## Polar metabolites in immortalized mouse small intestinal epithelial (MSIE) cells

Immortalized mouse small intestinal epithelial (MSIE) cells were grown in RPMI 1640 medium with insulin-transferrin-selenium and 5% fetal bovine serum. The cell pellets were extracted with methanol and profiled by untargeted HILIC LC-MS/MS in negative ion mode. This mode favours small polar acids, sugars, sugar phosphates and nucleotide sugars.

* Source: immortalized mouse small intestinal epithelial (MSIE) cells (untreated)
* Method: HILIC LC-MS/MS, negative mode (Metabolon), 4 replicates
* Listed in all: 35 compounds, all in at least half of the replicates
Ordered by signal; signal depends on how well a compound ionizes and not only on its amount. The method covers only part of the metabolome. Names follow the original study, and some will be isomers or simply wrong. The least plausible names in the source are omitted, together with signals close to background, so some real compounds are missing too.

| Rank | Molecule | Detected in |
| --- | --- | --- |
| 1 | Lactic acid | 4/4 |
| 2 | Xanthine | 4/4 |
| 3 | Uracil | 4/4 |
| 4 | Glycerophosphoethanolamine | 4/4 |
| 5 | Glycerophosphoglycerol | 4/4 |
| 6 | myo-Inositol | 4/4 |
| 7 | Glucose 6-phosphate | 4/4 |
| 8 | Glucosamine 6-phosphate | 4/4 |
| 9 | Glyceric acid | 4/4 |
| 10 | Erythronic acid (tentative) | 4/4 |
| 11 | Succinic acid | 4/4 |
| 12 | Orotic acid | 4/4 |
| 13 | 3-Hydroxyisovaleric acid | 4/4 |
| 14 | Fumaric acid | 4/4 |
| 15 | Glucuronic acid | 4/4 |
| 16 | N-Acetylglucosamine 6-phosphate | 4/4 |
| 17 | CMP-N-acetylneuraminic acid | 4/4 |
| 18 | Mannose 6-phosphate | 4/4 |
| 19 | Ribose 1-phosphate | 4/4 |
| 20 | UDP-galactose | 4/4 |
| 21 | Glucose | 4/4 |
| 22 | Galactose 1-phosphate | 4/4 |
| 23 | Inositol 1-phosphate | 4/4 |
| 24 | Ribonic acid | 4/4 |
| 25 | 3-Hydroxy-3-methylglutaric acid | 3/4 |
| 26 | Pyruvic acid | 2/4 |
| 27 | Cholesterol sulfate | 4/4 |
| 28 | Allantoin | 4/4 |
| 29 | Glutaric acid | 3/4 |
| 30 | N-Acetylglucosamine 1-phosphate | 3/4 |
| 31 | UDP-glucose | 4/4 |
| 32 | Phosphoethanolamine | 4/4 |
| 33 | CDP-ethanolamine | 4/4 |
| 34 | N-Acetylaspartic acid | 2/4 |
| 35 | Methylsuccinic acid | 2/4 |

Lactic acid and xanthine carry the strongest signals, followed by uracil and glycerophosphoethanolamine. Sugar phosphates such as glucose 6-phosphate, glucosamine 6-phosphate and mannose 6-phosphate sit near several nucleotide sugars (UDP-glucose, UDP-galactose, CMP-N-acetylneuraminic acid), which are precursors for glycosylation.